# Free fatty acids and oxylipins in microglia from juvenile CD1 mice on an n-3 PUFA-sufficient maternal diet

Microglia were isolated from the brains of 21-day-old CD1 mice whose mothers ate a diet adequate in omega-3 (n-3) fatty acids, with rapeseed oil supplying alpha-linolenic acid, throughout pregnancy and lactation. The cells were purified on a Percoll gradient and sorted with an antibody to FCRLS, a microglia-specific surface protein, and cells from three to four brains were pooled for each sample. Unesterified polyunsaturated fatty acids and the oxygenated mediators (oxylipins) that cyclooxygenases, lipoxygenases and cytochrome P450 enzymes make from them were measured by targeted LC-MS/MS. These mice serve as the reference group for studying how maternal omega-3 deficiency changes microglial lipid signalling during brain development.

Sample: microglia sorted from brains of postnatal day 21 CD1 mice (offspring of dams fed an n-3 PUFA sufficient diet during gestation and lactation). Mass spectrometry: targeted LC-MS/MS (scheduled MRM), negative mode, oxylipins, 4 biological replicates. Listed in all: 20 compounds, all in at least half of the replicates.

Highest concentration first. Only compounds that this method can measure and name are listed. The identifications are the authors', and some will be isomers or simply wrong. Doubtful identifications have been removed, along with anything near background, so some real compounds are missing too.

Arachidonic acid
Docosahexaenoic acid
5-HETE
Prostaglandin F2alpha
6-keto-Prostaglandin F1alpha
TXB2
11-HETE
15-HETE
12-HETE
PGD2
Prostaglandin E2
14-HDoHE
EPA
9-HETE
17-HDoHE
8-iso-PGF2alpha
8-HETE
8,9-EET
11,12-EET
12-HEPE

Free arachidonic acid and docosahexaenoic acid far exceed every other compound measured, and free EPA ranks well below both. Arachidonic acid-derived products lead the oxylipins, including 5-HETE, prostaglandin F2alpha, the stable prostacyclin breakdown product 6-keto-PGF1alpha and the thromboxane breakdown product TXB2, whereas DHA- and EPA-derived hydroxides such as 14-HDoHE, 17-HDoHE and 12-HEPE rank lower. These are free rather than membrane-bound lipids, and cell isolation and sorting can stimulate eicosanoid release, so the levels partly reflect handling ex vivo.